## Lipids detected in whole kidney marrow of wild-type adult zebrafish (positive-ion LC-MS)

Whole kidney marrow, the main site of blood cell production in adult zebrafish and the equivalent of mammalian bone marrow, was collected from 9-month-old wild-type fish. It was profiled by reverse-phase liquid chromatography and high-resolution mass spectrometry in positive ion mode. Lipids were annotated by their accurate mass, fragmentation spectra and retention time. These fish served as controls for a parn loss-of-function mutant, which models the inherited bone marrow failure syndrome dyskeratosis congenita.

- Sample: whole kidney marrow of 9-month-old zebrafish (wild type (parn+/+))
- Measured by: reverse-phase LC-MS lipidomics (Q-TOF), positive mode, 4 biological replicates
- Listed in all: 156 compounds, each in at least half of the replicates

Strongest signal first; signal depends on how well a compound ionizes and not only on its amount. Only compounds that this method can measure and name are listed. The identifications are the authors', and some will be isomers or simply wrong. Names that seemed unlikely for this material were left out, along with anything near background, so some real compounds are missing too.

- TG 16:0_18:1_18:2
- TG 16:0_18:2_18:2
- TG 18:1_18:2_18:2
- TG 18:1_18:1_18:2
- TG 18:2_18:2_18:2
- TG 16:0_18:1_18:1
- TG 16:0_16:0_18:2
- TG 18:0_18:1_18:2
- TG 16:0_18:2_22:6
- TG 16:0_16:1_18:2
- TG 16:0_16:0_18:1
- TG 16:0_18:1_22:6
- TG 18:1_18:2_22:6
- TG 18:2_18:2_22:6
- TG 16:0_18:2_20:5
- TG 14:0_18:2_18:2
- TG 18:2_18:2_20:5
- TG 16:1_18:2_18:2
- TG 18:1_18:2_20:5
- TG 18:2_18:2_18:3
- TG 16:0_18:1_20:5
- TG 54:2
- TG 16:0_16:0_22:6
- SM 34:1;O2
- TG 14:0_16:0_18:2
- TG 18:2_18:2_20:1
- TG 18:1_18:2_20:1
- TG 16:0_18:0_18:1
- TG 16:0_18:2_22:1
- TG 14:0_16:0_18:1
- TG 18:2_18:3_22:6
- TG 16:0_18:1_20:4
- TG 18:1_20:5_22:6
- TG 15:0_18:1_18:2
- TG 18:2_20:5_22:6
- TG 51:2
- TG 17:0_18:1_18:2
- TG 14:0_18:2_22:6
- TG 16:0_16:1_20:5
- TG 16:0_18:1_22:5
- TG 15:0_18:2_18:2
- TG 17:1_18:1_18:2
- TG 16:0_20:5_22:6
- TG 16:0_18:0_22:6
- TG 16:0_18:3_22:6
- TG 16:0_16:0_20:5
- TG 18:2_22:6_22:6
- TG 16:0_22:6_22:6
- TG 14:0_16:1_18:2
- TG 14:0_18:2_18:3
- TG 16:0_18:0_22:5
- TG 18:2_18:3_20:5
- TG 18:1_22:6_22:6
- TG 18:1_18:2_22:1
- TG 14:0_18:2_20:5
- TG 53:2
- PE 18:2_20:4
- TG 17:1_18:2_18:2
- TG 16:0_18:1_22:1
- TG 18:2_20:1_22:6
- TG 60:11
- TG 18:1_20:1_22:6
- TG 18:1_18:2_22:5
- TG 18:2_18:2_22:1
- TG 16:1_18:2_20:5
- PC 18:2_20:1
- TG 15:0_16:0_18:1
- TG 58:3
- TG 18:1_18:1_22:5
- TG 16:1_20:5_22:6
- SM 36:1;O2
- SM 42:2;O2
- TG 14:0_16:0_22:6
- TG 16:0_22:1_22:6
- TG 16:0_17:0_18:1
- LPC 16:0
- SM 42:3;O2
- TG 18:1_22:1_22:6
- TG 60:10
- TG 16:0_16:4_18:2
- TG 18:0_18:1_22:5
- DG 18:1_18:2
- TG 18:2_22:1_22:6
- TG 17:0_18:2_22:6
- TG 16:0_18:0_20:1
- TG 14:0_16:2_18:2
- DG 16:0_22:6
- TG 16:2_18:2_18:3
- DG 16:0_18:1
- TG 14:0_16:0_16:1
- TG 15:0_18:2_22:6
- SM 40:1;O2
- TG 16:0_16:0_16:0
- SM 40:3;O2
- DG 18:0_20:4
- TG 55:2
- DG 18:2_18:2
- TG 18:0_18:1_22:1
- TG 49:4
- PC 20:1_20:4
- TG 47:1
- TG 18:1_22:5_22:6
- TG 14:0_15:0_18:2
- TG 60:14
- TG 60:4
- SM 42:1;O2
- TG 62:7
- PC 33:1
- SM 41:1;O2
- TG 60:5
- TG 53:1
- TG 60:3
- DG 18:1_22:6
- TG 17:0_18:1_22:1
- DG 18:0_20:5
- PC 20:4_22:6
- DG 18:0_22:6
- DG 18:2_22:6
- TG 20:5_20:5_22:6
- SM 38:1;O2
- HexCer 18:1;O2/16:0
- TG 46:3
- TG 64:9
- SM 34:0;O2
- LPC 18:0
- DG 16:0_20:4
- TG 16:0_18:1_22:0
- DG 18:0_18:1
- PC 15:0_22:6
- SM 40:2;O2
- SM 39:1;O2
- DG 16:0_16:1
- PC 14:0_22:6
- PC 20:4_20:5
- PE 20:5_22:6
- LPC 18:1
- PC 17:0_20:5
- SM 42:4;O2
- DG 22:6_22:6
- SM 41:2;O2
- SM 33:1;O2
- TG 60:2
- CE 22:6
- PC 39:5
- PC 14:0_18:2
- TG 20:5_22:6_22:6
- DG 18:2_20:5
- PE 38:8
- DG 18:1_18:1
- PC 37:1
- DG 18:0_18:2
- DG 18:1_20:1
- TG 16:0_16:0_17:0
- TG 20:1_22:1_22:6
- DG 14:0_16:0
- TG 22:6_22:6_22:6

Triacylglycerols dominate the top of the list, most of them carrying linoleic acid (18:2), oleic acid (18:1) or palmitic acid (16:0), with docosahexaenoic acid (22:6) and eicosapentaenoic acid (20:5) also common. This chain make-up likely reflects the fish diet. Neutral lipids ionize strongly in positive mode and may partly come from fat attached to the dissected kidney, so their prominence does not show how lipid classes compare in amount; sphingomyelins, diacylglycerols and phosphatidylcholines appear further down.